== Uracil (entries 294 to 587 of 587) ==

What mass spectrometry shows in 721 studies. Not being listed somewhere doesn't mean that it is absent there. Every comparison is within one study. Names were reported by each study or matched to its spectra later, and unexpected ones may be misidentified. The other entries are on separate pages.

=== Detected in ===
  KPC cells (Mus musculus)  1 study
  MSIE cells (Mus musculus)  1 study
  MC3T3-E1 cells (Mus musculus)  1 study
  mammary epithelial organoids (Mus musculus)  1 study
  colorectal tumor (Mus musculus)  1 study
  colonic contents (Mus musculus)  1 study
  J2 macrophages (Mus musculus)  1 study
  J2 macrophages (Mus musculus with Cowpox virus)  1 study
  gut contents (Mus musculus)  1 study
  intestinal contents (Mus musculus with Escherichia coli)  1 study
  small intestinal content (Mus musculus)  1 study
  heart ventricle (Mus musculus)  1 study
  epididymal white adipose tissue (Mus musculus)  1 study
  visceral white adipose tissue (Mus musculus)  1 study
  embryonic stem cells (Mus musculus)  1 study
  prostate (Mus musculus)  1 study
  fetal serum (Mus musculus)  1 study
  Th1 cells (Mus musculus)  1 study
  entorhinal cortex (Mus musculus)  1 study
  primary visual cortex (Mus musculus)  1 study
  embryonic fibroblasts (Mus musculus)  1 study
  macrophages (Mus musculus)  1 study
  striatum (Mus musculus)  1 study
  bone marrow stromal cells (Mus musculus)  1 study
  bone marrow monocytes (Mus musculus)  1 study
  post-larva (Mytilus edulis)  1 study
  leaf (Nicotiana tabacum with Enterobacter hormaechei)  1 study
  cultured cells (Nostoc sp.)  1 study
  blood plasma (Oryctolagus cuniculus)  1 study
  longissimus dorsi muscle (Oryctolagus cuniculus)  1 study
  abdominal aorta (Oryctolagus cuniculus)  1 study
  seed (Oryza sativa)  1 study
  grain (Oryza sativa)  1 study
  colonic contents (Ovis aries)  1 study
  feces (Ovis aries)  1 study
  rumen contents (Ovis aries)  1 study
  feces (Panthera tigris altaica)  1 study
  rhizome (Paris fargesii)  1 study
  rhizome (Paris forrestii)  1 study
  rhizome (Paris polyphylla var. yunnanensis)  1 study
  cultured cells (Pasteurella multocida)  1 study
  gill (Penaeus vannamei)  1 study
  mycelium (Penicillium italicum)  1 study
  pod (Phaseolus vulgaris)  1 study
  mycelium (Pholiota adiposa)  1 study
  leaf (Piper sarmentosum)  1 study
  root (Piper sarmentosum)  1 study
  stem (Piper sarmentosum)  1 study
  hemolymph (Plagiodera versicolora)  1 study
  leaf (Populus deltoides)  1 study
  phloem (Populus deltoides)  1 study
  phloem (Populus tremula)  1 study
  cambium (Populus tremula)  1 study
  expanding xylem (Populus tremula)  1 study
  mature xylem (Populus tremula)  1 study
  cultured cells (Prochlorococcus marinus)  1 study
  cultured cells (Proteus mirabilis)  1 study
  stem (Prunus mume)  1 study
  stem (Prunus mume with Prunus persica)  1 study
  cultured cells (Prymnesium polylepis)  1 study
  cultured cells (Pseudomonas aeruginosa)  1 study
  colon (Rattus norvegicus)  1 study
  lung (Rattus norvegicus)  1 study
  myocardium (Rattus norvegicus)  1 study
  intestinal contents (Rattus norvegicus)  1 study
  left ventricle (Rattus norvegicus)  1 study
  INS-1 cells (Rattus norvegicus)  1 study
  hippocampus (Rattus norvegicus)  1 study
  kidney (Rattus norvegicus)  1 study
  NRK-49F cells (Rattus norvegicus)  1 study
  feces (Rhinolophus ferrumequinum)  1 study
  bark (Salix integra)  1 study
  bark (Salix miyabeana)  1 study
  bark (Salix × jiangsuensis)  1 study
  gill (Scapharca subcrenata)  1 study
  cultured cells (Schizosaccharomyces pombe)  1 study
  intestine (Seriola dumerili)  1 study
  intestinal contents (Siniperca chuatsi)  1 study
  leaf (Solanum habrochaites)  1 study
  glandular trichome (Solanum habrochaites)  1 study
  root tip (Solanum lycopersicum)  1 study
  ovary (Solanum lycopersicum)  1 study
  glandular trichome (Solanum lycopersicum)  1 study
  leaf (Solanum tuberosum)  1 study
  seed (Sorghum bicolor)  1 study
  cultured cells (Streptococcus pyogenes)  1 study
  embryo (Strongylocentrotus purpuratus)  1 study
  immature Sertoli cells (Sus scrofa)  1 study
  oocytes (Sus scrofa)  1 study
  blood plasma (Sus scrofa)  1 study
  Sertoli cells (Sus scrofa)  1 study
  endometrium (Sus scrofa)  1 study
  colon contents (Sus scrofa)  1 study
  placenta (Sus scrofa)  1 study
  milk (Sus scrofa)  1 study
  liver (Sus scrofa)  1 study
  ileum (Sus scrofa)  1 study
  cultured cells (Synechococcus sp.)  1 study
  feces (Taeniopygia guttata)  1 study
  pupa (Telenomus remus)  1 study
  cultured cells (Thalassiosira pseudonana)  1 study
  larva (Thitarodes xiaojinensis with Ophiocordyceps sinensis)  1 study
  feces (Trachemys scripta elegans)  1 study
  cultured cells (Trichosporon asahii)  1 study
  anther (Triticum aestivum with Fusarium graminearum)  1 study
  leaf (Undaria pinnatifida)  1 study
  mycelium (Verticillium dahliae)  1 study
  cultured cells (Vibrio harveyi)  1 study
  seed (Vicia faba)  1 study
  flower (Vitex negundo)  1 study
  stem (Vitex negundo)  1 study
  leaf (Vitex negundo)  1 study
  cane (Vitis vinifera)  1 study
  wine (Vitis vinifera)  1 study
  rhizosphere soil (microbial community)  1 study
  fermented mung bean sour liquid (microbial community with Vigna radiata)  1 study
  salt marsh sediment (microbial community)  1 study
  soil (microbial community)  1 study
  grassland soil (microbial community)  1 study
  pasture forage (microbial community)  1 study
  compost (microbial community)  1 study
  forest soil (microbial community)  1 study
  hindgut (microbial community with Apis mellifera)  1 study
  facial skin (microbial community with Mus musculus)  1 study
  rhizosphere soil (microbial community with Carthamus tinctorius)  1 study
  compost (microbial community with Agaricus bisporus)  1 study
  fermented vegetable (microbial community with Brassica napus with Allium chrysanthum)  1 study
  kefir (microbial community with Bos taurus)  1 study
  hot spring microbial mat (microbial community)  1 study
  supragingival dental plaque (microbial community with Homo sapiens)  1 study
  hindgut (microbial community with Bombus terrestris)  1 study
  rhizosphere soil (microbial community with Glycine max)  1 study

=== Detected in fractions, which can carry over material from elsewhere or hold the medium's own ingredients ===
  cultured cells, culture medium (Saccharomyces cerevisiae)  3 studies
  cultured cells, culture medium (Escherichia coli)  2 studies
  cultured cells, extracellular vesicles (Alicyclobacillus acidoterrestris)  1 study
  seedling, exudate (Arabidopsis thaliana)  1 study
  leaf surface, surface wash (Arabidopsis thaliana)  1 study
  cultured cells, culture medium (Aspergillus fumigatus)  1 study
  cultured cells, extracellular vesicles (Bacillus subtilis)  1 study
  root apoplastic fluid, culture medium (Brassica rapa with Pseudomonas sp.)  1 study
  root exudates (Brassica rapa)  1 study
  duodenum, mucus (Camelus bactrianus)  1 study
  jejunum, mucus (Camelus bactrianus)  1 study
  ileum, mucus (Camelus bactrianus)  1 study
  flower, culture medium (Dendrobium officinale)  1 study
  cultured cells, culture medium (Enterococcus faecalis)  1 study
  cultured cells, culture medium (Enterococcus faecium)  1 study
  cultured cells, cell extract (Escherichia coli)  1 study
  cultured cells, outer membrane vesicles (Escherichia coli)  1 study
  cell lysate, cell extract (Escherichia coli)  1 study
  seawater, dissolved metabolites (Gorgonia ventalina)  1 study
  PANC-1 cells, culture medium (Homo sapiens)  1 study
  glioblastoma stem cells, culture medium (Homo sapiens)  1 study
  glioblastoma stem cells, culture medium (Homo sapiens with Rattus norvegicus)  1 study
  HCE-T cells, culture medium (Homo sapiens)  1 study
  HepaRG cells, culture medium (Homo sapiens)  1 study
  cultured cells, culture medium (Lactiplantibacillus plantarum)  1 study
  cultured cells, outer membrane vesicles (Lactococcus lactis)  1 study
  leaf surface, surface exudates (Lactuca sativa with Escherichia coli)  1 study
  cultured cells, culture medium (Limosilactobacillus fermentum)  1 study
  root exudate, culture medium (Medicago sativa)  1 study
  cultured cells, culture medium (Morganella morganii)  1 study
  proximal colon, mucus (Mus musculus)  1 study
  mid colon, mucus (Mus musculus)  1 study
  distal colon, mucus (Mus musculus)  1 study
  MSIE cells, culture medium (Mus musculus)  1 study
  mammary epithelial organoids, culture medium (Mus musculus)  1 study
  mammary gland, culture medium (Mus musculus)  1 study
  adipocytes differentiated from stromal vascular cells, culture medium (Mus musculus)  1 study
  seawater, dissolved metabolites (Porites astreoides)  1 study
  cultured cells, culture medium (Proteus mirabilis)  1 study
  cultured cells, culture medium (Providencia stuartii)  1 study
  root, root exudate (Prunus persica)  1 study
  cultured cells, culture medium (Pseudarthrobacter oxydans)  1 study
  brain organoids, culture medium (Rattus norvegicus)  1 study
  cultured cells, culture medium (Rhizopus microsporus)  1 study
  cultured cells, culture medium (Saccharomyces cerevisiae with Weissella confusa)  1 study
  cultured cells, extracellular vesicles (Shewanella oneidensis)  1 study
  cultured cells, culture medium (Staphylococcus aureus)  1 study
  cultured cells, culture medium (Staphylococcus epidermidis)  1 study
  cultured cells, culture medium (Staphylococcus saprophyticus)  1 study
  cultured cells, culture medium (Streptomyces sp. HU2014)  1 study
  cultured cells, culture medium (Weissella confusa)  1 study
  cultured cells, culture medium (microbial community)  1 study
  synthetic bacterial community culture, culture medium (microbial community)  1 study
  gut microbiome culture, culture medium (microbial community)  1 study
  biological soil crust, soil water (microbial community)  1 study

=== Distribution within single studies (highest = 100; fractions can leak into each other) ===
  Camelus bactrianus: ileum mucus 100, jejunum mucus 92, duodenum mucus 38

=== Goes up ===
  human T cells expanded in culture from peripheral blood mononuclear cells after anti-CD3/CD28 activation | 10 mM lactic acid vs control medium (12 days) | 2.8x (n=4)
  anthers of Triticum aestivum plants at flowering | Fusarium graminearum co-culture 24 h vs 0 h | 6x (n=3)
  blood serum of BALB/c mice | co-housed with pet store mice (4 weeks) vs specific pathogen-free, BALB/c | 1.9x (n=6)
  blood serum from adult men | COVID-19 vs healthy, in men | 2x (n=10)
  left colon tissue from colorectal cancer patients | left-sided tubular adenocarcinoma vs matched normal colon | 1.6x (n=10)
  Aeromonas veronii C4 cells | ssrA (tmRNA) deletion vs wild type | 1.9x (n=6)
  exosomes (extracellular vesicles) isolated from cultures of Alicyclobacillus acidoterrestris DSM 3922 | acid stress at pH 2.5 vs control at pH 4.0 | 5.5x (n=4)
  conditioned MRS medium of Lacticaseibacillus rhamnosus M2b cultures | uric acid (6400 µmol/L, 48 h) vs MRS medium alone | quantified only in uric acid (n=6)
  Vibrio harveyi cells | Scytosiphon lomentaria polysaccharides vs untreated | 4.2x (n=6)
  Candida glabrata cells cultured in DMEM for 3 h | 1 mM L-asparagine vs unsupplemented, both ASN2 deletion | 3.6x (n=6)
  LB broth culture supernatant for Sphingomonas paucimobilis | Sphingomonas paucimobilis-conditioned vs uninoculated LB medium | 2.1x (n=3)
  cultured cells of the coccolithophore Gephyrocapsa oceanica RCC1303 | phosphorus stress vs nutrient replete | 2.6x (n=3)
  cultured cells of the raphidophyte Heterosigma akashiwo CCMP2393 | nitrogen stress vs nutrient replete | 2.3x (n=3)
  Streptococcus pneumoniae D39 cells grown in chemically defined medium | spxB mutant vs wild type | 2.5x (n=6)
  Streptococcus pneumoniae D39 cells grown in chemically defined medium | spxB lctO double mutant vs wild type | 2.1x (n=6)
  Pseudomonas putida DOT-T1E efflux pump mutant cells (DOT-T1E-PS28 and DOT-T1E-18, pooled) grown in LB medium | 0.1% toluene shock (60 min) vs no toluene, in efflux pump mutants | 1.5x (n=8)
  Pseudomonas putida DOT-T1E efflux pump mutant cells (DOT-T1E-PS28 and DOT-T1E-18, pooled) grown in LB medium | toluene vapour pre-exposure plus 0.1% toluene shock (60 min) vs no toluene, in efflux pump mutants | 1.6x (n=8)
  Escherichia coli K-12 cells grown in shake flasks | stationary phase (1 d) vs exponential phase, on glucose | 11x (n=3)
  Escherichia coli K-12 cells grown in shake flasks | stationary phase (3 d) vs exponential phase, on glucose | 32x (n=3)
  Mesotaenium endlicherianum SAG 12.97 cells grown on solid medium | UV-B for 2 h vs control light at 2 h | 2.2x (n=3)
  Mesotaenium endlicherianum SAG 12.97 cells grown on solid medium | UV-B for 3 h vs control light at 3 h | 2.4x (n=3)
  Mesotaenium endlicherianum SAG 12.97 cells grown on solid medium | 3 h UV-B vs control light, at 4 h | 2.4x (n=3)
  Mesotaenium endlicherianum SAG 12.97 cells grown on solid medium | 3 h UV-B vs control light, at 5 h | 3.4x (n=3)
  Mesotaenium endlicherianum SAG 12.97 cells grown on solid medium | 3 h UV-B vs control light, at 6 h | 3.3x (n=3)
  embryos of developing Juglans mandshurica fruit | 50 vs 30 days after pollination | 2.9x (n=3)
  embryos of developing Juglans mandshurica fruit | 70 vs 30 days after pollination | 6x (n=3)
  embryos of developing Juglans mandshurica fruit | 90 vs 30 days after pollination | 6.3x (n=3)
  embryos laid by blood-fed Anopheles gambiae females | maternal AgTL2 knockdown vs dsGFP control, embryos at 36-38 h after laying | 1.9x (n=3)
  embryos laid by blood-fed Anopheles gambiae females | 22-24 h vs 4-6 h after laying, dsGFP control embryos | 4.8x (n=3)
  embryos laid by blood-fed Anopheles gambiae females | 36-38 h vs 4-6 h after laying, dsGFP control embryos | 17x (n=3)
  human erythroblasts differentiated in culture from cord blood CD34+ cells | 0.2 µM DZNep (4 days) vs DMSO | 3.2x (n=3)
  feces of human infants at risk of allergy | 6 months vs baseline (under 16 weeks), vaginally delivered non-allergic infants | 2.1x (n=39)
  feces of adult C57BL/6J mice | preventive D-lactate-free probiotic vs none, both with DSS colitis | 1.9x (n=10)
  feces of adult C57BL/6J mice | therapeutic D-lactate-free probiotic vs none, both with DSS colitis | 2.4x (n=10)
  feces of gnotobiotic C57BL/6J mice | bacterial colonization vs germ-free, at 9 weeks | 12x (n=4)
  feces of gnotobiotic C57BL/6J mice | bacteria plus yeast colonization vs germ-free, at 9 weeks | 14x (n=4)
  feces of gnotobiotic C57BL/6J mice | bacteria plus yeasts vs yeasts alone, at 4 weeks | 33x (n=3)
  colon feces of adult male C57BL/6J mice | subarachnoid hemorrhage vs sham (24 h) | 3.6x (n=7)
  left ventricular myocardium of male C57BL/6J mice | myocardial ischemia-reperfusion (infarct border zone) vs sham | 1.8x (n=8)
  hindguts of gnotobiotic Apis mellifera carnica worker bees | colonized with full BeeCom vs microbiota-deprived | 2.5x (n=10)
  Ixodes scapularis ISE6 embryonic cells | Borrelia burgdorferi infection (1 h) vs uninfected | 1.8x (n=4)
  immortalized mouse J2 macrophages | cowpox virus infection (MOI 0.5, 24 h) vs uninfected | 2x (n=6)
  whole zebrafish (Danio rerio) larvae at 3 dpf | Streptococcus pneumoniae hindbrain infection (24 h) vs mock injection | 4x (n=12)
  leaves of 5-week-old Arabidopsis thaliana plants (Col-0 background) | P. syringae DC3000 vs mock (72 h), med16 mutant | 1.7x (n=4)
  left ventricle of 8-week-old C57BL/6J mice | muscle-specific Sdhaf4 knockout vs floxed littermate control | 2.3x (n=7)
  liver of male ICR mice | tetracycline vs saline | 2.2x (n=7)
  liver of adult male C57BL/6J mice | high-fat diet vs standard diet, NQO1 transgenic | 1.5x (n=5)
  resected lung tissue from patients with early-stage lung adenocarcinoma | early-stage lung adenocarcinoma tumour vs paired normal adjacent tissue | 1.7x (n=65)
  3D organoids grown from primary mammary epithelial cells of TetO-cMYC/TetO-Neu/MMTV-rtTA mice | tumor (oncogenes induced) vs normal (never induced) | 8.2x (n=13)
  3D organoids grown from primary mammary epithelial cells of TetO-cMYC/TetO-Neu/MMTV-rtTA mice | residual (oncogenes induced then withdrawn) vs normal (never induced) | 11x (n=14)
  culture medium of mammary gland explants from TetO-cMYC/TetO-Neu/MMTV-rtTA model mice cultured for 8 h | regressed-tumor residual glands vs healthy wild-type glands | 2.3x (n=3)
  lyophilized dairy products made from cow's milk | yogurt (fermented) vs non-fermented milk | 2.4x (n=5)
  dorsolateral prostate lobes of 24-week-old FVB mice | Hi-MYC vs wild type, both on high-fat diet | 1.9x (n=6)
  quadriceps muscle of adult male C57BL/6NTac mice | clenbuterol (5 days) vs regular water, both overnight fasted | 1.6x (n=7)
  quadriceps muscle of adult male C57BL/6NTac mice | clenbuterol (5 days) vs regular water, both 60 min after i.p. glucose | 2x (n=7)
  roots of wild soybean (Glycine soja) plants | low potassium (2 weeks) vs control, barren-tolerant ecotype GS2 | 1.9x (n=4)
  skin biopsies from the lower leg of older human adults | acute wound edge day 1 vs unwounded skin | 3x (n=13)
  skin biopsies from the lower leg of older human adults | acute wound edge day 7 vs unwounded skin | 6.7x (n=13)
  skin biopsies from the lower leg of older human adults | acute wound edge day 7 vs day 1 | 1.7x (n=13)
  skin biopsies from the lower leg of older human adults | chronic venous ulcer edge vs unwounded skin | 12x (n=9)

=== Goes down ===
  serum of adult COVID-19 patients without major comorbidities | fatal vs asymptomatic COVID-19 | 1.7x (n=16)
  LPS-stimulated bone marrow-derived dendritic cells of mice | creatine supplementation vs none, both LPS-stimulated in dialyzed-serum medium | 3.2x (n=3)
  bone marrow-derived macrophages of C57BL/6J mice | M-CSF vs GM-CSF differentiation (7 days) | 11x (n=6)
  myotubes differentiated in culture from mouse C2C12 myoblasts | 200 µM resveratrol (4 h) vs untreated | 11x (n=3)
  colonic contents of mice | antibiotic cocktail vs none, both with DHA | 6.2x (n=6)
  colonic contents of mice | antibiotic cocktail vs none, both with EPA | 3.6x (n=6)
  colonic contents of mice | ampicillin vs none, both with DHA | 1.9x (n=6)
  colonic contents of mice | ampicillin vs none, both with EPA | 2.2x (n=6)
  colonic contents of mice | vancomycin vs none, both with DHA | 2.5x (n=6)
  Candida glabrata cells cultured in DMEM for 3 h | ASN2 deletion vs wild type | 3.3x (n=6)
  culture supernatant of Saccharomyces cerevisiae F23 vs culture supernatant of Weissella confusa AR1038 grown in YPDM, filter-sterilized | after vs before S. cerevisiae F23 cultivation in Weissella-conditioned medium | 6.8x (n=3)
  Salmonella enterica serovar Typhimurium cells grown in M9 broth to OD 0.6 | slyA deletion vs wild type | 3.1x (n=6)
  cells of the clinical Escherichia coli isolate B36 | pooled human serum vs RPMI medium (2 h) | 20x (n=6)
  cells of the clinical Escherichia coli isolate MS14387 | pooled human serum vs RPMI medium (2 h) | 16x (n=6)
  cells of Streptococcus pyogenes strain PS003 (M77) | pooled human serum vs RPMI 1640 medium | 2x (n=6)
  cells of Streptococcus pyogenes strain SP444 (M4) | pooled human serum vs RPMI 1640 medium | 18x (n=6)
  Staphylococcus aureus Newman cells grown 12 h in TSB | citZ deletion vs none, both in citB transposon mutant | 1.7x (n=6)
  Staphylococcus aureus RN4220 cells grown 5 h in basic medium | adapted citZ mutant vs initial transformant, both carrying pD4-19 | 1.6x (n=3)
  cells of clinical Acinetobacter baumannii isolates grown in LB medium to OD600 1.0 | low-virulent vs high-virulent clinical strains | 2.1x (n=10)
  DMEM/F12 culture medium | E. coli-conditioned vs fresh DMEM/F12 medium | 34x (n=5)
  feces of mice | cefoperazone in drinking water vs clean water | 2.9x (n=5)
  human stool | post-cholecystectomy diarrhea vs healthy | 2.7x (n=17)
  feces of mice | DSS-induced colitis vs healthy | 2.9x (n=9)
  feces of mice | antibiotic treatment vs none, both PRV-infected (2 dpi) | 2.6x (n=4)
  feces of adults | functional constipation vs healthy | 2x (n=21)
  feces of adult C57BL/6J mice | DSS-induced colitis vs untreated control | 1.7x (n=8)
  faeces of 8-week-old male C57BL/6 mice | antibiotic cocktail (3 days) vs untreated | 2.9x (n=38)
  feces of adults | anemia of chronic renal failure vs healthy controls | 2.4x (n=20)
  feces of female C57BL/6J mice | antibiotic treatment vs untreated | 29x (n=8)
  mung bean sour liquid, a traditionally fermented food | 6 h vs 1 h of fermentation | 5.4x (n=6)
  mung bean sour liquid, a traditionally fermented food | 12 h vs 1 h of fermentation | 17x (n=6)
  mung bean sour liquid, a traditionally fermented food | 24 h vs 1 h of fermentation | 11x (n=6)
  top 5 mm of a hot spring chlorophototrophic microbial mat (Mushroom Spring, Yellowstone) | mid-day (13:30 h) vs night (01:00 h) | 2x (n=3)
  intestinal contents of largemouth bass (Micropterus salmoides) | high-fat diet vs control diet | 2.2x (n=6)
  whole larvae of the parasitic nematode Anisakis simplex | L4 larvae (from dolphin) vs L3 larvae (from hake) | 3x (n=4)
  leaves of 5-6-week-old Arabidopsis thaliana plants | ino80 mutant vs wild type, 12 h after Botrytis cinerea inoculation | 1.5x (n=6)
  leaves of 5-week-old Arabidopsis thaliana plants (Col-0 background) | P. syringae DC3000 vs mock (24 h), med18 mutant | 1.8x (n=4)
  procyclic-form Trypanosoma brucei 29.13 cells carrying tetracycline-inducible RBP6 overexpression, grown in glucose-free SDM-80 | RBP6 induction (day 8) vs uninduced | 4.2x (n=3)
  developing grains of field-grown rice (Oryza sativa) | 42 vs 28 days after flowering, cultivar Nipponbare | 2.4x (n=4)
  developing grains of field-grown rice (Oryza sativa) | 14 vs 7 days after flowering, cultivar 9311 | 7.9x (n=4)
  aerial parts of 18-day-old Arabidopsis thaliana Col-0 seedlings grown on MS agar with 1% sucrose | mto1 mutant vs wild type | 1.9x (n=13)
  treated spikelets with rachis from flowering ears of Triticum aestivum | deoxynivalenol vs water mock at 48 h, cultivar Remus | 2.1x (n=5)
  bodies (thorax and abdomen) of adult male Drosophila melanogaster (w1118CS) | high sugar diet (7 days) vs control diet, both refed with glucose | 1.9x (n=5)

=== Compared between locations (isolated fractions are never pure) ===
  Mus musculus | colonic vs duodenal contents, control mice | 2x higher (n=6)
  tangential cryosections of the stem wood-forming zone of mature Populus tremula trees | expanding xylem vs cambium | 2x lower (n=5)
  Camelus bactrianus mucus | ileal vs duodenal Peyer's patches | 2.8x higher (n=6)